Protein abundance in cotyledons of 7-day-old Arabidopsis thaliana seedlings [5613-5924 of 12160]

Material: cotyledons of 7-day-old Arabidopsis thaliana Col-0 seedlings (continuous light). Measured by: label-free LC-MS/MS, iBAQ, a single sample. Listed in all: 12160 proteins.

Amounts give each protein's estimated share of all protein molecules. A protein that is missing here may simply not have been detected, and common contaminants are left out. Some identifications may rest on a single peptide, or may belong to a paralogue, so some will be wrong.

rank	gene name	protein	amount (ppm)
5613	ABCB1	ABC transporter B family member 1	5.6
5614	WDR5A	COMPASS-like H3K4 histone methylase component WDR5A	5.6
5615	RRP41	Exosome complex component RRP41 homolog	5.6
5616	At3g52470	(thale cress) hypothetical protein	5.6
5617	At4g18465	Probable pre-mRNA-splicing factor ATP-dependent RNA helicase DEAH9	5.6
5618	EBP2	Probable rRNA-processing protein EBP2 homolog	5.6
5619	LAX3	Auxin transporter-like protein 3	5.6
5620	UBP24	Ubiquitin carboxyl-terminal hydrolase 24	5.6
5621	ICU11	2-oxoglutarate and iron-dependent oxygenase domain-containing protein ICU11	5.6
5622	NIP1-2	Aquaporin NIP1-2	5.6
5623	At3g13150	Pentatricopeptide repeat-containing protein At3g13150	5.6
5624	At1g19000	(thale cress) hypothetical protein	5.6
5625	ABCD1	ABC transporter D family member 1	5.6
5626	CKL3	Casein kinase 1-like protein 3	5.6
5627	At2g03140	Alpha/beta-Hydrolases superfamily protein	5.6
5628	PDF1	Protodermal factor 1	5.6
5629	FPS2	Farnesyl pyrophosphate synthase 2	5.6
5630	CPK1	Calcium-dependent protein kinase 1	5.6
5631	At5g58950	At5g58950	5.6
5632	At2g27360	GDSL esterase/lipase At2g27360	5.6
5633	PRN2	Pirin-like protein 2	5.6
5634	SYP52	Syntaxin-52	5.5
5635	HDA15	Histone deacetylase 15	5.5
5636	At5g12120	(thale cress) hypothetical protein	5.5
5637	At5g37400	Uncharacterized protein At5g37400	5.5
5638	PCMP-H66	Pentatricopeptide repeat-containing protein At2g15690, mitochondrial	5.5
5639	RP2	Pyruvate, phosphate dikinase regulatory protein 2	5.5
5640	At2g18400	Putative ribosomal protein L6	5.5
5641	At1g24350	AT1G24350 protein	5.5
5642	SP1L4	Protein SPIRAL1-like 4	5.5
5643	AT4G16330		5.5
5644	TPS11	Probable alpha,alpha-trehalose-phosphate synthase [UDP-forming] 11	5.5
5645	CPK12	Calcium-dependent protein kinase 12	5.5
5646	ANTR4	Probable anion transporter 4, chloroplastic	5.5
5647	ELP1	Elongator complex protein 1	5.5
5648	At3g53390	Transducin/WD40 repeat-like superfamily protein	5.5
5649	At3g14620	Putative cytochrome P450	5.5
5650	CHX25	Cation/H(+) antiporter 25	5.5
5651	FMOGS-OX1	Flavin-containing monooxygenase FMO GS-OX1	5.5
5652	M3KE1	MAP3K epsilon protein kinase 1	5.5
5653	At1g68220	Aerobic coproporphyrinogen-III oxidase (DUF1218)	5.5
5654	At2g38610	KH domain-containing protein At2g38610	5.5
5655	CAMTA3	Calmodulin-binding transcription activator 3	5.5
5656	At1g80640	Probable receptor-like protein kinase At1g80640	5.5
5657	IREH1	Probable serine/threonine protein kinase IREH1	5.5
5658	GSTT3	Glutathione S-transferase T3	5.5
5659	At4g16580	Probable protein phosphatase 2C 55	5.5
5660	At4g34220	Receptor protein kinase-like protein At4g34220	5.5
5661	At1g65900	Plant/protein	5.5
5662	HXK3	Hexokinase-3	5.5
5663	At4g30900	Endonuclease/exonuclease/phosphatase domain-containing protein	5.5
5664	TSC10A	3-dehydrosphinganine reductase TSC10A	5.5
5665	ALKBH10B	RNA demethylase ALKBH10B	5.4
5666	AT3G61980		5.4
5667	At5g51180	DUF676 domain-containing protein	5.4
5668	PDCB2	PLASMODESMATA CALLOSE-BINDING PROTEIN 2	5.4
5669	TOC132	Translocase of chloroplast 132, chloroplastic	5.4
5670	At4g38020	At4g38020	5.4
5671	HDA19	Histone deacetylase 19	5.4
5672	AT3G58110		5.4
5673	CYCLASE2	Cyclase-like protein 2	5.4
5674	TON1B	Protein TONNEAU 1b	5.4
5675	SLP2	Shewanella-like protein phosphatase 2	5.4
5676	OXA1	Mitochondrial inner membrane protein OXA1	5.4
5677	SCL33	Serine/arginine-rich SC35-like splicing factor SCL33	5.4
5678	At1g07210	Small ribosomal subunit protein bS18c	5.4
5679	At4g00780	MATH domain-containing protein	5.4
5680	At3g47610	(thale cress) hypothetical protein	5.4
5681	At5g35740	X8 domain-containing protein	5.4
5682	MTN2	5'-methylthioadenosine/S-adenosylhomocysteine nucleosidase	5.4
5683	PRA1D	PRA1 family protein D	5.4
5684	AAAS	Aladin	5.4
5685	GMT1	Glycosylinositol phosphorylceramide mannosyl transferase 1	5.4
5686	DPL1	Sphingosine-1-phosphate lyase	5.4
5687	At5g63100	S-adenosyl-L-methionine-dependent methyltransferases superfamily protein	5.4
5688	AT1G34350		5.4
5689	BXL5	Probable beta-D-xylosidase 5	5.4
5690	IQM1	IQ domain-containing protein IQM1	5.4
5691	At2g29590	Acyl-coenzyme A thioesterase 13	5.4
5692	At5g48380	Probably inactive leucine-rich repeat receptor-like protein kinase At5g48380	5.4
5693	AT5G23760		5.4
5694	UGD1	UDP-glucose 6-dehydrogenase 1	5.4
5695	PER53	Peroxidase 53	5.4
5696	CRK8	CDPK-related kinase 8	5.4
5697	At1g20540	Transducin/WD40 repeat-like superfamily protein	5.4
5698	At3g01800	Ribosome-recycling factor, chloroplastic	5.4
5699	At3g62240	Putative zinc-finger protein	5.3
5700	PGPP1	Phosphatidylglycerophosphate phosphatase 1, chloroplastic/mitochondrial	5.3
5701	At1g09290	Uncharacterized protein At1g09290	5.3
5702	PREP2	Presequence protease 2, chloroplastic/mitochondrial	5.3
5703	At3g12300	BUG22	5.3
5704	SYP43	Syntaxin-43	5.3
5705	MES9	Methylesterase 9	5.3
5706	At1g08570	Thioredoxin-like 1-1, chloroplastic	5.3
5707	PUP14	Purine permease 14	5.3
5708	RPA3B	Replication protein A 14 kDa subunit B	5.3
5709	At4g11860	Uncharacterized protein AT4g11860	5.3
5710	At1g44770	At1g44770	5.3
5711	IPI:B2		5.3
5712	EBS	Chromatin remodeling protein EBS	5.3
5713	CRK10	Cysteine-rich receptor-like protein kinase 10	5.3
5714	At4g31170	non-specific serine/threonine protein kinase	5.3
5715	At4g22300	Probable carboxylesterase SOBER1-like	5.3
5716	RAF20	RAF-like serine/threonine-protein kinase 20	5.3
5717	At3g01560	Proline-rich receptor-like kinase, putative (DUF1421)	5.3
5718	At1g53880	Translation initiation factor eIF2B subunit alpha	5.3
5719	PDP3	PWWP domain-containing protein 3	5.3
5720	ASK9	Shaggy-related protein kinase iota	5.3
5721	At5g66180	SAM-dependent MTase RsmB/NOP-type domain-containing protein	5.3
5722	At5g55670	(thale cress) hypothetical protein	5.3
5723	SMU2	Suppressor of mec-8 and unc-52 protein homolog 2	5.3
5724	At1g78200	Probable protein phosphatase 2C 17	5.3
5725	NUP1	Nuclear pore complex protein NUP1	5.3
5726	AT3G59820		5.3
5727	At5g39530	Uncharacterized protein	5.3
5728	At3g53980	(thale cress) hypothetical protein	5.3
5729	TPS9	Probable alpha,alpha-trehalose-phosphate synthase [UDP-forming] 9	5.3
5730	At5g65860	Protein arginine N-methyltransferase 2	5.2
5731	At5g44400	Berberine bridge enzyme-like 26	5.2
5732	AHP3	Histidine-containing phosphotransfer protein 3	5.2
5733	GET1	Protein GET1	5.2
5734	FY	Flowering time control protein FY	5.2
5735	FTSH10	ATP-dependent zinc metalloprotease FTSH 10, mitochondrial	5.2
5736	MES12	Putative methylesterase 12, chloroplastic	5.2
5737	AFPH2	AFP homolog 2	5.2
5738	RFC2	Replication factor C subunit 2	5.2
5739	SCPL28	Serine carboxypeptidase-like 28	5.2
5740	At5g40670	Cystinosin homolog	5.2
5741	RPL12A	Large ribosomal subunit protein uL11z	5.2
5742	OPT6	Oligopeptide transporter 6	5.2
5743	BETAC-AD	Beta-adaptin-like protein C	5.2
5744	IBL1	Transcription factor IBH1-like 1	5.2
5745	AT4G10030		5.2
5746	At4g20930	Probable 3-hydroxyisobutyrate dehydrogenase, mitochondrial	5.2
5747	PYL5	Abscisic acid receptor PYL5	5.2
5748	AHL9	AT-hook motif nuclear-localized protein 9	5.2
5749	At1g75510	At1g75700	5.2
5750	At5g17060	ADP-ribosylation factor	5.2
5751	SUVH9	Histone-lysine N-methyltransferase family member SUVH9	5.2
5752	At3g52170	DNA binding protein	5.2
5753	OMTF3		5.2
5754	RPSaB	Small ribosomal subunit protein uS2y	5.2
5755	ARC3	Protein ACCUMULATION AND REPLICATION OF CHLOROPLASTS 3, chloroplastic	5.2
5756	TFCC	Tubulin-folding cofactor C	5.2
5757	CFM3A	CRM-domain containing factor CFM3A, chloroplastic/mitochondrial	5.2
5758	VTC2	GDP-L-galactose phosphorylase 1	5.2
5759	At2g18910	Hydroxyproline-rich glycoprotein family protein	5.2
5760	ORC4	Origin of replication complex subunit 4	5.2
5761	SVP	MADS-box protein SVP	5.2
5762	NAR1	Protein NAR1	5.2
5763	At5g42720	Beta-1,3-glucanase-like protein	5.2
5764	TYRAAT1	Arogenate dehydrogenase 1, chloroplastic	5.2
5765	At1g14910	Putative clathrin assembly protein At1g14910	5.2
5766	At5g20220	Zinc knuckle (CCHC-type) family protein	5.2
5767	MIP3	Sec1 family domain-containing protein MIP3	5.2
5768	GNAT9	GCN5-related N-acetyltransferase 9	5.2
5769	VTI11	Vesicle transport v-SNARE 11	5.2
5770	At1g53645	Uncharacterized protein At1g53645	5.2
5771	At2g38680	5'-nucleotidase	5.2
5772	At3g29130	KxDL motif protein	5.1
5773	At1g42440	At1g42440/F7F22_7	5.1
5774	At5g13200	GEM-like protein 5	5.1
5775	At3g62710	Uncharacterized protein	5.1
5776	BBD2	Bifunctional nuclease 2	5.1
5777	ATI1	ATG8-interacting protein 1	5.1
5778	At4g33140	AT4g33140/F4I10_70	5.1
5779	At5g03610	GDSL esterase/lipase At5g03610	5.1
5780	AT5G38600		5.1
5781	CYP59	Peptidyl-prolyl cis-trans isomerase CYP59	5.1
5782	SRS8	Protein SHI RELATED SEQUENCE 8	5.1
5783	At5g52960	(thale cress) hypothetical protein	5.1
5784	GUX3	Putative UDP-glucuronate:xylan alpha-glucuronosyltransferase 3	5.1
5785	At2g44890	(thale cress) hypothetical protein	5.1
5786	At3g14090	Exocyst subunit Exo70 family protein	5.1
5787	DOT2	SART-1 family protein DOT2	5.1
5788	At3g55290	(thale cress) hypothetical protein	5.1
5789	ACA2	Calcium-transporting ATPase 2, plasma membrane-type	5.1
5790	SNL2	Paired amphipathic helix protein Sin3-like 2	5.1
5791	RBM25	RNA-binding motif protein 25	5.1
5792	CIPK8	CBL-interacting serine/threonine-protein kinase 8	5.1
5793	At1g29030	Apoptosis inhibitory protein 5 (API5)	5.1
5794	At4g15955	Alpha/beta-Hydrolases superfamily protein	5.1
5795	MBD11	Methyl-CpG-binding domain-containing protein 11	5.1
5796	PDL2	Pterin-4-alpha-carbinolamine dehydratase 2, mitochondrial	5.1
5797	At2g36360	AT2G36360 protein	5.1
5798	At3g63510	tRNA-dihydrouridine synthase	5.1
5799	SIS8	Probable serine/threonine-protein kinase SIS8	5.1
5800	RPS7	Small ribosomal subunit protein uS7m	5.1
5801	ARR15	Two-component response regulator ARR15	5.1
5802	At1g16740	50S ribosomal protein L20	5.1
5803	ATRPAC42		5.1
5804	At5g57370	U4/U6.U5 small nuclear ribonucleoprotein 27kDa protein domain-containing protein	5.1
5805	UPM1	S-adenosyl-L-methionine-dependent uroporphyrinogen III methyltransferase, chloroplastic	5.1
5806	At4g18593	Probable inactive dual specificity protein phosphatase-like At4g18593	5.1
5807	GRIK2	Serine/threonine-protein kinase GRIK2	5.1
5808	CLPX2	CLP protease regulatory subunit CLPX2, mitochondrial	5.1
5809	CK1	Probable choline kinase 1	5.1
5810	NUP205	Nuclear pore complex protein NUP205	5.1
5811	At4g28480	DNAJ heat shock family protein	5
5812	ACER	Alkaline ceramidase	5
5813	RPA2B	Replication protein A 32 kDa subunit B	5
5814	COR413PM1	Cold-regulated 413 plasma membrane protein 1	5
5815	MLO1	MLO-like protein 1	5
5816	CKL12	Casein kinase 1-like protein 12	5
5817	RS31	Serine/arginine-rich splicing factor RS31	5
5818	UBP5	Ubiquitin carboxyl-terminal hydrolase 5	5
5819	At5g16210	AT5g16210/T21H19_130	5
5820	KEG	E3 ubiquitin-protein ligase KEG	5
5821	CNTE1	Acyl-CoA hydrolase 1	5
5822	EP3	Endochitinase EP3	5
5823	PHYB	Phytochrome B	5
5824	LSG1-2	GTPase LSG1-2	5
5825	AT2G23300		5
5826	At4g18905	Transducin/WD40 repeat-like superfamily protein	5
5827	At1g22970	Cyclin-D1-binding protein	5
5828	At4g37020	Uncharacterized protein	5
5829	PAE5	Pectin acetylesterase 5	5
5830	PBP2	PYK10-binding protein 2	5
5831	ARL8C	ADP-ribosylation factor-like protein 8c	5
5832	PCMP-H16	Pentatricopeptide repeat-containing protein At5g04780, mitochondrial	5
5833	OFUT15	O-fucosyltransferase 15	5
5834	At2g44820	(thale cress) hypothetical protein	5
5835	RVE8	Protein REVEILLE 8	5
5836	At3g24040	Glycosyltransferase	5
5837	At5g57000	Uncharacterized protein At5g57000	5
5838	At1g51540	At1g51540	5
5839	At4g37920	Uncharacterized protein At4g37920	5
5840	FKBP42	Peptidyl-prolyl cis-trans isomerase FKBP42	5
5841	UXS4	UDP-glucuronic acid decarboxylase 4	5
5842	MED8	Mediator of RNA polymerase II transcription subunit 8	5
5843	At5g26110	non-specific serine/threonine protein kinase	5
5844	At3g12370	Large ribosomal subunit protein uL10c	5
5845	At1g19690	At1g19690	5
5846	CPK10	Calcium-dependent protein kinase 10	5
5847	PFD3	Prefoldin subunit 3	5
5848	TOP2	DNA topoisomerase 2	5
5849	At3g61770	(thale cress) hypothetical protein	5
5850	At3g03010	peptidyl-tRNA hydrolase	5
5851	BIG2	Brefeldin A-inhibited guanine nucleotide-exchange protein 2	5
5852	APO2	APO protein 2, chloroplastic	4.9
5853	PIR	Protein PIR	4.9
5854	ABCB20	ABC transporter B family member 20	4.9
5855	TULP11	Tubby-like F-box protein 11	4.9
5856	OTU4	OVARIAN TUMOR DOMAIN-containing deubiquitinating enzyme 4	4.9
5857	DHS	Deoxyhypusine synthase	4.9
5858	RPN3B	26S proteasome non-ATPase regulatory subunit 3 homolog B	4.9
5859	OPR2	12-oxophytodienoate reductase 2	4.9
5860	RLP26	Receptor like protein 26	4.9
5861	At1g22060	Sporulation-specific protein	4.9
5862	WIT2	WPP domain-interacting tail-anchored protein 2	4.9
5863	NRPB7	DNA-directed RNA polymerase II subunit 7	4.9
5864	UBC23	Probable ubiquitin-conjugating enzyme E2 23	4.9
5865	At4g30140	GDSL esterase/lipase At4g30140	4.9
5866	At1g06050	Protein ENHANCED DISEASE RESISTANCE 2 C-terminal domain-containing protein	4.9
5867	AAP1	Amino acid permease 1	4.9
5868	At3g27930	Beta-galactosidase	4.9
5869	SUC4	Sucrose transport protein SUC4	4.9
5870	GPAT9	Glycerol-3-phosphate acyltransferase 9	4.9
5871	PABN3	Polyadenylate-binding protein 3	4.9
5872	NUP43	Nuclear pore complex protein NUP43	4.9
5873	MPK16	Mitogen-activated protein kinase 16	4.9
5874	OSCA1.2	Hyperosmolality-gated Ca2+ permeable channel 1.2	4.9
5875	At5g53070	Large ribosomal subunit protein bL9c	4.9
5876	CpNIFS3	Probable L-cysteine desulfhydrase, chloroplastic	4.9
5877	MKK5	Mitogen-activated protein kinase kinase 5	4.9
5878	At3g18410	NADH dehydrogenase [ubiquinone] 1 beta subcomplex subunit 10-B	4.9
5879	ARP3	Actin-related protein 3	4.9
5880	At1g52270	Uncharacterized protein F19K6.11	4.9
5881	OFUT36	O-fucosyltransferase 36	4.9
5882	At3g60510	3-hydroxyisobutyryl-CoA hydrolase-like protein 1, mitochondrial	4.9
5883	At3g56120	tRNA (guanine(37)-N(1))-methyltransferase 1	4.9
5884	JAL48	Jacalin-related lectin 48	4.9
5885	PEX19-2	Peroxisome biogenesis protein 19-2	4.9
5886	At3g27610	At3g27610	4.9
5887	At4g26550	Vesicle transport protein	4.9
5888	At2g35260	CAAX prenyl protease 2/Lysostaphin resistance protein A-like domain-containing protein	4.8
5889	At1g03440	Leucine-rich repeat (LRR) family protein	4.8
5890	TIF4A-3	Eukaryotic initiation factor 4A-3	4.8
5891	At5g23510	Uncharacterized protein	4.8
5892	AXL1	NEDD8-activating enzyme E1 regulatory subunit AXL	4.8
5893	IP5P15	Type II inositol polyphosphate 5-phosphatase 15	4.8
5894	At4g32960	BRISC and BRCA1-A complex member 1	4.8
5895	At2g36290	Alpha/beta-Hydrolases superfamily protein	4.8
5896	RRP45B	Exosome complex component RRP45B	4.8
5897	PUX11	Plant UBX domain-containing protein 11	4.8
5898	CDC73	Protein CDC73 homolog	4.8
5899	At1g71350	At1g71350	4.8
5900	At4g12600	Ribosomal protein L7Ae/L30e/S12e/Gadd45 family protein	4.8
5901	SIA1	Sialyltransferase-like protein 1	4.8
5902	At3g20300	Extracellular ligand-gated ion channel protein (DUF3537)	4.8
5903	SPPL3	Signal peptide peptidase-like 3	4.8
5904	At2g43780	At2g43780/F18O19.11	4.8
5905	CHER1	Choline transporter protein 1	4.8
5906	At4g37560	Acetamidase/Formamidase family protein	4.8
5907	At1g32410	Vacuolar protein sorting-associated protein 55 homolog	4.8
5908	At3g46490	2-oxoglutarate (2OG) and Fe(II)-dependent oxygenase superfamily protein	4.8
5909	ATG7	Ubiquitin-like modifier-activating enzyme atg7	4.8
5910	VSR3	Vacuolar-sorting receptor 3	4.8
5911	At4g15420	Ubiquitin fusion degradation UFD1 family protein	4.8
5912	At1g79270	YTH domain-containing family protein	4.8
5913	SWO1	Protein SWOLLEN 1	4.8
5914	At3g09890	(thale cress) hypothetical protein	4.8
5915	REIL2	Cytoplasmic 60S subunit biogenesis factor REI1 homolog 2	4.8
5916	CBP20	Nuclear cap-binding protein subunit 2	4.8
5917	TYW1	S-adenosyl-L-methionine-dependent tRNA 4-demethylwyosine synthase	4.8
5918	At3g18270	Dipeptide epimerase	4.8
5919	VPS35C	Vacuolar protein sorting-associated protein 35C	4.8
5920	At3g22560	Acyl-CoA N-acyltransferases (NAT) superfamily protein	4.8
5921	BOP1	Ribosome biogenesis protein BOP1 homolog	4.8
5922	At1g05840	Eukaryotic aspartyl protease family protein	4.8
5923	At5g10630	Uncharacterized protein At5g10630	4.8
5924	At3g10250	Histidine-tRNA ligase	4.8